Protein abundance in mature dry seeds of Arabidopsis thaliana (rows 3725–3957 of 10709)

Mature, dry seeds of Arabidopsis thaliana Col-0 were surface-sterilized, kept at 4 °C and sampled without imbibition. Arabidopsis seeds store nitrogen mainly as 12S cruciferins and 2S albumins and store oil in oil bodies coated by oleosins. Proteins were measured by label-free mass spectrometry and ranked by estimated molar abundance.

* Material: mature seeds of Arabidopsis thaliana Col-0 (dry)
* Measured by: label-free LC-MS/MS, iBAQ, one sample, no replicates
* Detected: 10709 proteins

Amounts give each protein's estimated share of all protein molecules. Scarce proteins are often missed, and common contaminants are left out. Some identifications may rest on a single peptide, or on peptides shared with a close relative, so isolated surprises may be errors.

* FAO1 (Long-chain-alcohol oxidase FAO1)	10 ppm
* ABC1K1 (Protein ACTIVITY OF BC1 COMPLEX KINASE 1, chloroplastic)	10 ppm
* GGCT2;3 (Gamma-glutamylcyclotransferase 2-3)	10 ppm
* MAG5 (Protein transport protein SEC16A homolog)	10 ppm
* At3g13224 (Uncharacterized protein At3g13224)	10 ppm
* BSK2 (Serine/threonine-protein kinase BSK2)	10 ppm
* At3g09890 ((thale cress) hypothetical protein)	10 ppm
* At2g18330 (AAA-type ATPase family protein)	10 ppm
* At1g30470 (SIT4 phosphatase-associated family protein)	10 ppm
* At1g17640 (RRM domain-containing protein)	10 ppm
* At1g33810 (Uncharacterized protein)	10 ppm
* CYP71B28 (Cytochrome P450 71B28)	10 ppm
* At5g67050 (Alpha/beta-Hydrolases superfamily protein)	10 ppm
* HDT1 (Histone deacetylase HDT1)	10 ppm
* NDA2 (Internal alternative NAD(P)H-ubiquinone oxidoreductase A2, mitochondrial)	10 ppm
* NAC052 (NAC domain containing protein 52)	10 ppm
* At5g58030 (Trafficking protein particle complex subunit)	10 ppm
* FREE1 (Protein FREE1)	10 ppm
* At2g35900 (Mal d 1-associated protein)	10 ppm
* At2g38000 (Chaperone protein dnaJ-like protein)	10 ppm
* At1g74320 (Probable choline kinase 2)	10 ppm
* At4g17650 ((thale cress) hypothetical protein)	10 ppm
* PAP18 (Purple acid phosphatase 18)	10 ppm
* HDT2 (Histone deacetylase HDT2)	10 ppm
* At1g13570 (F-box/FBD/LRR-repeat protein At1g13570)	10 ppm
* CBP20 (Nuclear cap-binding protein subunit 2)	10 ppm
* ILL2 (IAA-amino acid hydrolase ILR1-like 2)	10 ppm
* At1g19450 (Sugar transporter ERD6-like 4)	10 ppm
* At3g59780 (Rhodanese/Cell cycle control phosphatase superfamily protein)	10 ppm
* GLO3 (Peroxisomal (S)-2-hydroxyacid oxidase GLO3)	10 ppm
* ABCB27 (ABC transporter B family member 27)	10 ppm
* ECH (Golgi apparatus membrane protein-like protein ECHIDNA)	10 ppm
* ML5 (Protein MEI2-like 5)	10 ppm
* At1g02475 (Polyketide cyclase/dehydrase and lipid transport superfamily protein)	10 ppm
* CM2 (Chorismate mutase 2)	10 ppm
* At1g72175 (E3 ubiquitin-protein ligase RNF170-like protein (DUF 1232))	10 ppm
* SEI1 (Seipin-1)	10 ppm
* ACA10 (Calcium-transporting ATPase 10, plasma membrane-type)	10 ppm
* OPR3 (12-oxophytodienoate reductase 3)	10 ppm
* At5g19590 ((thale cress) hypothetical protein)	10 ppm
* GSH3 (Probable glutamate dehydrogenase 3)	10 ppm
* At1g31830 (Probable polyamine transporter At1g31830)	10 ppm
* At5g58530 (Glutaredoxin domain-containing protein)	10 ppm
* ABC1K3 (Protein ACTIVITY OF BC1 COMPLEX KINASE 3, chloroplastic)	10 ppm
* LOG2 (Probable E3 ubiquitin-protein ligase LOG2)	10 ppm
* CLSC5 (Probable methyltransferase At1g29790)	10 ppm
* NAC089 (NAC domain-containing protein 89)	10 ppm
* TPR4 (Topless-related protein 4)	10 ppm
* QCT (Glutaminyl-peptide cyclotransferase)	10 ppm
* OVA4 (Tryptophan--tRNA ligase, chloroplastic/mitochondrial)	10 ppm
* XI-1 (Myosin-5)	10 ppm
* SUR1 (S-alkyl-thiohydroximate lyase SUR1)	10 ppm
* PAP20 (Probable purple acid phosphatase 20)	10 ppm
* ERF113 (Ethylene-responsive transcription factor ERF113)	10 ppm
* VIII-2 (Myosin-2)	10 ppm
* TTM3 (Triphosphate tunnel metalloenzyme 3)	10 ppm
* B''ALPHA (Serine/threonine protein phosphatase 2A regulatory subunit B''alpha)	10 ppm
* ALMT3 (Putative aluminum-activated malate transporter 3)	10 ppm
* UGT91B1 (UDP-glycosyltransferase 91B1)	10 ppm
* VLN3 (Villin-3)	10 ppm
* At1g72880 (AT1G72880 protein)	10 ppm
* At2g02400 (NAD(P)-binding Rossmann-fold superfamily protein)	10 ppm
* RER1A (Protein RER1A)	10 ppm
* SUN2 (SUN domain-containing protein 2)	10 ppm
* TOC33 (Translocase of chloroplast 33, chloroplastic)	10 ppm
* EIF4B3 (Eukaryotic translation initiation factor 4B3)	10 ppm
* At2g33840 (Tyrosine--tRNA ligase 1, cytoplasmic)	10 ppm
* At5g57700 (Sialidase domain-containing protein)	10 ppm
* At1g72020 (TonB-dependent heme receptor A)	10 ppm
* At4g35750 (AT4G35750 protein)	9.9 ppm
* SHL (Chromatin remodeling protein SHL)	9.9 ppm
* NANA (Aspartic proteinase NANA, chloroplast)	9.9 ppm
* MAK3 (N-alpha-acetyltransferase MAK3)	9.9 ppm
* At1g72170 (MICOS complex subunit Mic10)	9.9 ppm
* HIPP39 (Heavy metal-associated isoprenylated plant protein 39)	9.9 ppm
* At3g26460 (Major latex protein-like)	9.9 ppm
* RFC3 (Replication factor C subunit 3)	9.9 ppm
* APX6 (Putative L-ascorbate peroxidase 6)	9.9 ppm
* ETR1 (Ethylene receptor 1)	9.9 ppm
* At1g03210 (Uncharacterized protein)	9.9 ppm
* At3g18430 (Calcineurin b subunit (Protein phosphatase 2b regulatory subunit)-like protein)	9.9 ppm
* At1g08050 (T6D22.13)	9.8 ppm
* CYP94D2	9.8 ppm
* At1g75680 (Endoglucanase 10)	9.8 ppm
* RABA1A (Ras-related protein RABA1a)	9.8 ppm
* CEL1 (Endoglucanase 8)	9.8 ppm
* RFC1 (Replication factor C subunit 1)	9.8 ppm
* At1g02180 (Ferredoxin-like protein)	9.8 ppm
* At5g15320 (ATP synthase E chain)	9.8 ppm
* PUX7 (Plant UBX domain-containing protein 7)	9.8 ppm
* LPR1 (Multicopper oxidase LPR1)	9.8 ppm
* RPS19 (Small ribosomal subunit protein uS19m)	9.8 ppm
* AT5G47860	9.8 ppm
* URH2 (Probable uridine nucleosidase 2)	9.8 ppm
* EML3 (Protein EMSY-LIKE 3)	9.8 ppm
* ROPGAP7 (Rho GTPase-activating protein 7)	9.8 ppm
* At5g06120 (ARM repeat superfamily protein)	9.8 ppm
* PUX11 (Plant UBX domain-containing protein 11)	9.8 ppm
* At2g20920 ((thale cress) hypothetical protein)	9.8 ppm
* At1g59520 ((thale cress) hypothetical protein)	9.8 ppm
* At3g63000 (NPL4-like protein 1)	9.7 ppm
* At1g65560 (Zinc-binding dehydrogenase family protein)	9.7 ppm
* At4g35670 (Polygalacturonase)	9.7 ppm
* PYD2 (Dihydropyrimidinase)	9.7 ppm
* CKA4 (Casein kinase II subunit alpha-4, chloroplastic)	9.7 ppm
* RPS6A (Small ribosomal subunit protein eS6z)	9.7 ppm
* At5g63250 (X8 domain-containing protein)	9.7 ppm
* ASG2 (Protein ALTERED SEED GERMINATION 2)	9.7 ppm
* At5g24460 (Uncharacterized protein)	9.7 ppm
* AT5G42090	9.7 ppm
* AT3G49800	9.7 ppm
* PP2AA3 (Serine/threonine-protein phosphatase 2A 65 kDa regulatory subunit A gamma isoform)	9.7 ppm
* At3g12880 (Pectinesterase inhibitor domain-containing protein)	9.7 ppm
* ATG8H (Autophagy-related protein 8h)	9.7 ppm
* At4g29240 (Cell wall hydroxyproline-rich glycoprotein)	9.7 ppm
* BGAL4 (Beta-galactosidase 4)	9.7 ppm
* MAP65-1 (65-kDa microtubule-associated protein 1)	9.6 ppm
* KING1 (SNF1-related protein kinase regulatory subunit gamma-1)	9.6 ppm
* TAF5 (Transcription initiation factor TFIID subunit 5)	9.6 ppm
* AT5G07810	9.6 ppm
* rps18 (Small ribosomal subunit protein bS18c)	9.6 ppm
* At2g42710 (Uncharacterized protein At2g42710)	9.6 ppm
* NHL10 (NDR1/HIN1-like protein 10)	9.6 ppm
* FLZ6 (FCS-Like Zinc finger 6)	9.6 ppm
* EXO84B (Exocyst complex component EXO84B)	9.6 ppm
* At5g19151 (Uncharacterized protein)	9.6 ppm
* AT5G64910	9.6 ppm
* PRORP3 (Proteinaceous RNase P 3)	9.6 ppm
* PABN3 (Polyadenylate-binding protein 3)	9.6 ppm
* FTRA2 (Ferredoxin-thioredoxin reductase subunit A2, chloroplastic)	9.6 ppm
* NRPB1 (DNA-directed RNA polymerase II subunit RPB1)	9.6 ppm
* RHON1 (Rho-N domain-containing protein 1, chloroplastic)	9.6 ppm
* At2g35450 (Uncharacterized protein At2g35450)	9.6 ppm
* 4CL2 (4-coumarate--CoA ligase 2)	9.5 ppm
* SEC10a (Exocyst complex component SEC10a)	9.5 ppm
* At5g38890 (At5g38890)	9.5 ppm
* AGO10 (Protein argonaute 10)	9.5 ppm
* At3g47560 (Alpha/beta-Hydrolases superfamily protein)	9.5 ppm
* LON2 (Lon protease homolog 2, peroxisomal)	9.5 ppm
* PFP-BETA1 (Pyrophosphate--fructose 6-phosphate 1-phosphotransferase subunit beta 1)	9.5 ppm
* NRPB8A (DNA-directed RNA polymerases II and V subunit 8A)	9.5 ppm
* SIRB (Sirohydrochlorin ferrochelatase, chloroplastic)	9.5 ppm
* At5g66590 ((thale cress) hypothetical protein)	9.5 ppm
* At4g06599 (Ubiquitin-like domain-containing CTD phosphatase)	9.4 ppm
* EMB2768 (Tyrosine--tRNA ligase, chloroplastic/mitochondrial)	9.4 ppm
* HIPP05 (Heavy metal-associated isoprenylated plant protein 5)	9.4 ppm
* At4g08280 (Glutaredoxin-like protein)	9.4 ppm
* At1g08570 (Thioredoxin-like 1-1, chloroplastic)	9.4 ppm
* At3g02900 (Low-density receptor-like protein)	9.4 ppm
* MKK1 (Mitogen-activated protein kinase kinase 1)	9.4 ppm
* PI (Floral homeotic protein PISTILLATA)	9.4 ppm
* At4g18440 (Adenylosuccinate lyase)	9.4 ppm
* HMGB2 (High mobility group B protein 2)	9.4 ppm
* EXPA25 (Expansin-A25)	9.4 ppm
* AP2M (AP-2 complex subunit mu)	9.4 ppm
* HMGB3 (High mobility group B protein 3)	9.4 ppm
* SDR5 (Short-chain dehydrogenase reductase 5)	9.4 ppm
* REM19 (B3 domain-containing protein REM19)	9.4 ppm
* KPHMT2 (3-methyl-2-oxobutanoate hydroxymethyltransferase 2, mitochondrial)	9.3 ppm
* At4g17790 (Uncharacterized protein At4g17790)	9.3 ppm
* OMTF3	9.3 ppm
* EML1 (Protein EMSY-LIKE 1)	9.3 ppm
* IMPA6 (Importin subunit alpha-6)	9.3 ppm
* RFC4 (Replication factor C subunit 4)	9.3 ppm
* PDV2 (Plastid division protein PDV2)	9.3 ppm
* GATB (Glutamyl-tRNA(Gln) amidotransferase subunit B, chloroplastic/mitochondrial)	9.3 ppm
* CuAOgamma1 (Amine oxidase [copper-containing] gamma 1)	9.3 ppm
* At2g25310 (ER membrane protein complex subunit-like protein (DUF2012))	9.3 ppm
* At5g53070 (Large ribosomal subunit protein bL9c)	9.3 ppm
* CALS10 (Callose synthase 10)	9.3 ppm
* ATTI1 (Defensin-like protein 195)	9.3 ppm
* ARC6 (Protein ACCUMULATION AND REPLICATION OF CHLOROPLASTS 6, chloroplastic)	9.3 ppm
* MTN1 (5'-methylthioadenosine nucleosidase)	9.3 ppm
* At5g18200 (ADP-glucose phosphorylase)	9.3 ppm
* At2g20330 (At2g20330/F11A3.12)	9.3 ppm
* UBA2A (UBP1-associated protein 2A)	9.3 ppm
* RABA1D (Ras-related protein RABA1d)	9.3 ppm
* UGT76C1 (UDP-glycosyltransferase 76C1)	9.3 ppm
* KINB2 (SNF1-related protein kinase regulatory subunit beta-2)	9.3 ppm
* At5g35170 (Adenylate kinase 5, chloroplastic)	9.3 ppm
* At2g06010 (AT2G06010 protein)	9.3 ppm
* At1g33600 (Leucine-rich repeat (LRR) family protein)	9.2 ppm
* At5g09620 (Octicosapeptide/Phox/Bem1p family protein)	9.2 ppm
* TRM82	9.2 ppm
* At3g57340 (J domain-containing protein)	9.2 ppm
* SF1 (Splicing factor-like protein 1)	9.2 ppm
* AMY3 (Alpha-amylase 3, chloroplastic)	9.2 ppm
* AKHSDH1 (Bifunctional aspartokinase/homoserine dehydrogenase 1, chloroplastic)	9.2 ppm
* LYK5 (Protein LYK5)	9.2 ppm
* At5g17570 (TatD related DNase)	9.2 ppm
* GLTP1 (Glycolipid transfer protein 1)	9.2 ppm
* ASA2 (Anthranilate synthase alpha subunit 2, chloroplastic)	9.2 ppm
* RABG3A (Ras-related protein RABG3a)	9.2 ppm
* CAD7 (Cinnamyl alcohol dehydrogenase 7)	9.2 ppm
* SGR1 (Magnesium dechelatase SGR1, chloroplastic)	9.1 ppm
* HMGB4 (High mobility group B protein 4)	9.1 ppm
* At5g15610 (Uncharacterized protein At5g15610)	9.1 ppm
* At1g26850 (Probable methyltransferase PMT2)	9.1 ppm
* BHLH80 (Transcription factor bHLH80)	9.1 ppm
* OVA7 (Serine--tRNA ligase, chloroplastic/mitochondrial)	9.1 ppm
* RPL27C (Large ribosomal subunit protein eL27x)	9.1 ppm
* At2g14835 (Expressed protein)	9.1 ppm
* At1g72690 (At1g72690)	9.1 ppm
* At3g49601 (Pre-mRNA-splicing factor)	9.1 ppm
* At1g60620 (DNA-directed RNA polymerases I and III subunit RPAC1)	9.1 ppm
* At4g05400 (At4g05400)	9.1 ppm
* At4g28400 (Probable protein phosphatase 2C 58)	9.1 ppm
* MIA40 (Mitochondrial intermembrane space import and assembly protein 40 homolog)	9.1 ppm
* At2g12475 (Defensin-like protein 112)	9.1 ppm
* VPS52 (Vacuolar protein sorting-associated protein 52 A)	9.1 ppm
* RPL17A (Large ribosomal subunit protein uL22z)	9.1 ppm
* At1g71170 (Probable 3-hydroxyisobutyrate dehydrogenase-like 2, mitochondrial)	9.1 ppm
* At5g18400 (Anamorsin homolog)	9 ppm
* JAL4 (Jacalin-related lectin 4)	9 ppm
* EXA1 (Protein ESSENTIAL FOR POTEXVIRUS ACCUMULATION 1)	9 ppm
* At2g07360 (Uncharacterized protein At2g07360)	9 ppm
* At1g64680 (At1g64680)	9 ppm
* At5g24940 (Probable protein phosphatase 2C 71)	9 ppm
* At2g10950 (BSD domain-containing protein)	9 ppm
* TIF4A-3 (Eukaryotic initiation factor 4A-3)	9 ppm
* RABG3E (Ras-related protein RABG3e)	9 ppm
* ABC1 (Protein ABC transporter 1, mitochondrial)	9 ppm
* FLXL3 (Protein FLX-like 3)	9 ppm
* SFR2 (Galactolipid galactosyltransferase SFR2, chloroplastic)	9 ppm
* CKB1 (Casein kinase II subunit beta-1)	9 ppm
* XCP2 (Cysteine protease XCP2)	9 ppm
* PDS5A (Sister chromatid cohesion protein PDS5 homolog A)	9 ppm
* At4g16765 (2-oxoglutarate (2OG) and Fe(II)-dependent oxygenase superfamily protein)	9 ppm
* CPN60B2 (Chaperonin 60 subunit beta 2, chloroplastic)	9 ppm
* MBS1 (Protein METHYLENE BLUE SENSITIVITY 1)	9 ppm
* WAV2 (Alpha/beta hydrolase domain-containing protein WAV2)	9 ppm
* At5g25070 (Neurofilament light protein)	9 ppm
* LHCB4.3 (Chlorophyll a-b binding protein CP29.3, chloroplastic)	9 ppm